== Plasma metabolites in rats with monocrotaline-induced pulmonary hypertension versus solvent controls ==

Rats were given one injection of monocrotaline or of solvent, and their plasma was profiled by hydrophilic interaction chromatography and positive-ion mass spectrometry. Monocrotaline is a pyrrolizidine alkaloid that the liver converts to a reactive pyrrole. This pyrrole damages the pulmonary endothelium, and over several weeks it causes pulmonary vascular remodelling and pulmonary arterial hypertension. The study asks how the gut microbiota, including bacteria, archaea and fungi, relates to the disease.

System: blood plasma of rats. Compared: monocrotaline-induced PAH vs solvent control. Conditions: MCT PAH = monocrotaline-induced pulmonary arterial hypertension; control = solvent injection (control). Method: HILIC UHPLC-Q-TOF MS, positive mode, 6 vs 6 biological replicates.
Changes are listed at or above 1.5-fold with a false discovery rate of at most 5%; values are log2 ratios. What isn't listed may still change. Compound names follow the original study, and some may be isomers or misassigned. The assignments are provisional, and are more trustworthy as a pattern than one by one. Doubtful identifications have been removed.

Of 116 compounds compared, 10 were higher and 3 lower in “MCT PAH” than in “control”.

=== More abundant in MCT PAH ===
name	log2 ratio	q
Cholic acid	+2.2	0.02
gamma-Muricholic acid	+1.2	0.02
CAR 18:2	+1.1	0.006
CAR 18:1	+1.1	0.002
CAR 16:0;OH	+1.0	0.02
Equol	+1.0	0.02
Kynurenine	+0.8	0.04
CAR 14:0	+0.8	0.04
CAR 16:0	+0.8	0.02
Pro-Hyp	+0.6	0.02

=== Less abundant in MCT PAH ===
compound	log2 ratio	q
Valine	-1.4	0.02
CAR 3:0	-1.0	0.005
Isobutyrylcarnitine	-0.9	0.005

Long-chain acylcarnitines (C14 to C18) are higher in the hypertensive rats. Short-chain carnitines derived from branched-chain amino acids (CAR 3:0 and isobutyrylcarnitine) and valine are lower, and kynurenine is higher. The rise in cholic and gamma-muricholic acid may partly reflect liver injury from monocrotaline, which is hepatotoxic, and not lung disease alone.